Title: Small molecules and lipids in serum of control C57BL/6 mice, negative-mode LC-MS

Male C57BL/6 mice drank plain water for 28 days, received saline into the trachea, and were bled 8 hours later. They are the untreated controls in a study of LPS-induced acute lung injury and pretreatment with an aqueous extract of the herb Artemisia argyi. Compounds were annotated by untargeted database matching, so the names are putative.

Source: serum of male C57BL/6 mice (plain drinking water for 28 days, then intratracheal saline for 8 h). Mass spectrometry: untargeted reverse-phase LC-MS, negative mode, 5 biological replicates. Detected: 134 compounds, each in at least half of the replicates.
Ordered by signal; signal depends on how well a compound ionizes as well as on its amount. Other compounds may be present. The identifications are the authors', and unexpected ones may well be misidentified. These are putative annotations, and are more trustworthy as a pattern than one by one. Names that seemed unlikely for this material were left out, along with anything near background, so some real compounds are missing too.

LPE 22:6
Indoxyl sulfate
LPE 20:4
LPE 18:2
PC 18:0_18:2
LPC 18:2
Citric acid
LPE 18:0
LPE 16:0
PC 18:0_20:4
PI 18:0_20:4
LPI 20:4
LPC 20:4
4-Ethylphenyl sulfate
Docosahexaenoic acid
LPC 20:5
LPE 18:1
p-Cresol sulfate
SM 18:1;O2/16:0
PC 18:0_20:3
Phenol sulfate
Tryptophan
Xanthine
PE P-18:0/22:6
PE O-16:1/22:6
Threonic acid
PC 18:0_22:6
LPC 17:0
Malic acid
Taurine
PE 38:4
PC 16:0_20:3
LPC 18:3
Allantoin
Pantothenic acid
LPE 20:3
LPC 16:1
3-Hydroxybutyric acid
LPE O-16:1
Arachidonic acid
Daidzein 4'-sulfate
12,13-DiHOME
Gluconic acid
p-Cresol glucuronide
gamma-Glu-Gln
3-Oxocholic acid
LPA 18:2
PE P-16:0/20:4
LPG 18:2
9-HODE
Citrulline
Hippuric acid
PE P-18:0/20:4
PC 18:0_18:1
Glyceric acid
LPI 22:6
PC 16:0_16:0
2-Oxoglutaric acid
Pseudouridine
Succinic acid
Enterolactone sulfate
Azelaic acid
PC 17:0_18:2
LPC O-16:0
FA 22:5
N-Acetyltryptophan
LPE O-18:1
LPE O-18:0
PE 36:2
Equol 4'-O-glucuronide
19,20-DiHDPA
LPI 18:2
LPI 16:0
Hexadecanedioic acid
EPA
LPC 20:2
LPI 18:1
PE 40:6
LPG 18:1
Glutamic acid
Daidzein
N-Acetylornithine
LPE 16:1
N-Acetylphenylalanine
2-Hydroxyglutaric acid
Dodecanedioic acid
PE P-16:0/18:2
Glycolic acid
Phenyllactic acid
4-Hydroxyphenyllactic acid
Deoxycholic acid
2-Hydroxy-3-methylpentanoic acid
LPC O-16:1
2-Hydroxybutyric acid
LPA 20:4
Glu-Phe
3-Hydroxy-3-methylglutaric acid
Ribose
Threonine
LPE O-16:0
LPC 20:1
PC O-18:1/20:4
Arginine
gamma-Glu-Leu
PE 36:3
2-Oxoadipic acid
N-Acetylleucine
N-Acetylmethionine
Isovalerylglycine
12-HHTrE
Hexanoylglycine
Phe-Glu
3a,6b,7a,12a-Tetrahydroxy-5b-cholanoic acid
Daidzein 7-O-glucuronide
Phenyl glucuronide
Glu-Leu
HexCer 18:1;O2/16:0
N-Acetyltyrosine
Indoleacrylic acid
N-Palmitoylglycine
LPS 20:4
Isobutyrylglycine
Cer 34:1;O2
Thymidine
Acetylglycine
LPA 18:0
Orotic acid
LPG 16:0
FA 22:4
2-Methylbutyrylglycine
Homovanillic acid sulfate
Asparagine
Bilirubin glucuronide
Phenylpyruvic acid

Lysophosphatidylethanolamines, especially LPE 22:6, LPE 20:4 and LPE 18:2, lead the list alongside lysophosphatidylcholines and diacyl PCs. Sulfated host–microbe co-metabolites such as indoxyl sulfate, 4-ethylphenyl sulfate, p-cresol sulfate and phenol sulfate rank high. Isoflavone conjugates such as daidzein 4'-sulfate and equol glucuronide arise from dietary plant compounds processed by gut bacteria.